== Shoot lipids of IRE1B-complemented versus ire1a ire1b double mutant Arabidopsis seedlings under tunicamycin ==

This comparison uses shoots of 14-day-old Arabidopsis seedlings grown on tunicamycin, a glycosylation inhibitor that causes endoplasmic reticulum stress. A double mutant lacking the ER stress sensors IRE1A and IRE1B was compared with the same mutant carrying a wild-type IRE1B transgene. This shows which lipid changes in the mutant can be rescued by IRE1B alone.

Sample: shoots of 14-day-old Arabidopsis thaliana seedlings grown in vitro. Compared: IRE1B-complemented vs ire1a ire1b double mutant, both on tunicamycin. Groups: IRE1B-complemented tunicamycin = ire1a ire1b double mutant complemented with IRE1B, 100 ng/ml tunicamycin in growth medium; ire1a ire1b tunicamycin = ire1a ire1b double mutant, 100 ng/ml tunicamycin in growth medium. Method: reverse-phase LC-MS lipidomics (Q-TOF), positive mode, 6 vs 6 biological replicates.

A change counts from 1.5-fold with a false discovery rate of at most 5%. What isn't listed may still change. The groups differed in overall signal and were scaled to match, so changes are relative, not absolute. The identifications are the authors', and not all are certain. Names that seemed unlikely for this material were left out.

Of 135 compounds compared, 1 was higher and 22 lower in “IRE1B-complemented tunicamycin” than in “ire1a ire1b tunicamycin”.

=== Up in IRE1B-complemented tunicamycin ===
- Plastochromanol-8 — 2.7×, 6/6 agree

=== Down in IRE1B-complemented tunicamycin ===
- TG 18:2_18:3_22:1 — 4.3×, 6/6 agree
- TG 18:3_20:1_20:1 or TG 18:2_18:2_22:1 — 3.3×, 6/6 agree
- TG 16:0_18:1_20:0 or TG 18:0_18:0_18:1 — 2.9×, 6/6 agree
- TG 18:2_18:2_20:1 — 2.9×, 6/6 agree
- TG 18:1_20:0_20:1 — 2.7×, 6/6 agree
- TG 18:0_18:1_20:1 — 2.7×, 6/6 agree
- TG 18:2_18:3_20:1 — 2.7×, 6/6 agree
- TG 18:1_20:1_22:1 — 2.6×, 6/6 agree
- PG 32:0 — 2.6×, 6/6 agree
- TG 18:1_18:2_20:1 — 2.5×, 6/6 agree
- TG 18:1_18:1_22:1 or TG 18:1_20:1_20:1 — 2.5×, 6/6 agree
- TG 18:1_18:1_20:1 — 2.4×, 6/6 agree
- TG 18:0_18:1_18:1 — 2.4×, 6/6 agree
- PG 34:1 — 2.2×, 6/6 agree
- TG 18:1_18:2_22:1 or TG 18:2_20:1_20:1 — 2.2×, 6/6 agree
- TG 18:2_18:3_20:0 — 1.9×, 6/6 agree
- TG 18:3_18:3_20:1 — 1.9×, 6/6 agree
- PG 34:2 — 1.8×, 6/6 agree
- SE 29:0/18:2 — 1.8×, 6/6 agree
- TG 18:2_20:1_22:1 — 1.7×, 6/6 agree
- TG 18:1_18:1_18:1 — 1.7×, 6/6 agree
- TG 16:0_18:1_18:1 — 1.6×, 6/6 agree

Triacylglycerols, especially species with 20:1 and 22:1 chains typical of seed storage oil, are lower once IRE1B is restored, as are several phosphatidylglycerols and a sterol ester. Plastochromanol-8 is higher in the complemented line.